Metabolites annotated in American bullfrog (Aquarana catesbeiana) liver by negative-mode reverse-phase LC-MS

Livers were taken from juvenile American bullfrogs after a 35-day feeding trial. The diets contained glycyrrhizic acid, a sweet triterpenoid saponin from licorice root, at levels from none to 5 g/kg, and were tested as a feed additive against the fatty liver common in intensive frog farming. Extracts were profiled by untargeted reverse-phase liquid chromatography–mass spectrometry in negative ion mode, and annotations are putative matches to spectral libraries. The list covers all diet groups together.

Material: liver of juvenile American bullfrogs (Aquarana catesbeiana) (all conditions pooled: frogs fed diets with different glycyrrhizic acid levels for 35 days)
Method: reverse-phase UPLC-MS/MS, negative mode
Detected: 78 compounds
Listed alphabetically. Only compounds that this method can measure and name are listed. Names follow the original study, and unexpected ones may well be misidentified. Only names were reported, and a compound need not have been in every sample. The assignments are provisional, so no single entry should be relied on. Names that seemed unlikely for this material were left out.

2-Hydroxyglutaric acid
6-Phosphogluconic acid
9,10-DiHOME
Adenine
Ala-Gly
Ala-Leu
Arachidic acid
Arginine
Ascorbic acid
Asparagine
Aspartic acid
Behenic acid
Cer 34:1;O2
Cer 36:1;O2
Citric acid
Docosahexaenoic acid
FA 20:3
FA 20:4
FA 22:4
FA 22:5
Fructose 6-phosphate
gamma-Glu-Glu
gamma-Glu-Ile
Glu-Gln
Glu-Gly
Glu-Ile
Glu-Leu
Glu-Phe
Glu-Tyr
Glu-Val
Glucose 6-phosphate
Glutamic acid
Gly-Leu
Glycerol 1-phosphate
Glycerophosphoinositol
GMP
Guanosine
Heptadecanoic acid
Ketoleucine
Lactic acid
Leucine
LPC 16:0
LPC 16:1
LPC 18:2
LPC 20:3
LPC 20:4
LPC 20:5
LPE 16:0
LPE 16:1
LPE 18:0
LPE 18:1
LPE 18:2
LPE P-16:0
N-Acetylglutamic acid
N-Acetylneuraminic acid
Palmitic acid
Pantothenic acid
PC 32:2
PC 34:2
PC 36:3
PC 40:7
PE 34:2
PE 36:5
PE P-18:0/20:4
Phenylalanine
Phosphoethanolamine
PS 18:0_18:2
Ribose 5-phosphate
Sedoheptulose 7-phosphate
Serine
Threonine
Thymidine
Tryptophan
UDP
UDP-galactose
UDP-N-acetylgalactosamine
UMP
Xanthosine

The annotations span several central pathways: glycolytic and pentose phosphate intermediates (glucose 6-phosphate, 6-phosphogluconic acid, ribose 5-phosphate, sedoheptulose 7-phosphate), nucleotide sugars used in glycosylation, and many lysophospholipids and polyunsaturated fatty acids. A series of small glutamyl dipeptides was also annotated. Most names rest on mass and fragment matches without authentic standards, so individual lipid species assignments should be treated as tentative.